Theanine

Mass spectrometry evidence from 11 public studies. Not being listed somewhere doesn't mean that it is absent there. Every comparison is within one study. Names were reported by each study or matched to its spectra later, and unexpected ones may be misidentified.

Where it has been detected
leaf (Camellia sinensis); 3 studies
blood plasma (Homo sapiens); 2 studies
blood serum (Homo sapiens); 2 studies
tea infusion (Camellia sinensis); 1 study
urine (Homo sapiens); 1 study
feces (Homo sapiens); 1 study

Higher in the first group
EDTA blood plasma of adults; transplant recipients at acute GvHD onset vs healthy sibling donors: 2.3× (n=12)
urine (spot and 24-h) of adults in an inpatient feeding trial; ultra-processed diet vs unprocessed diet (2 weeks each, crossover): 2.8× (n=20)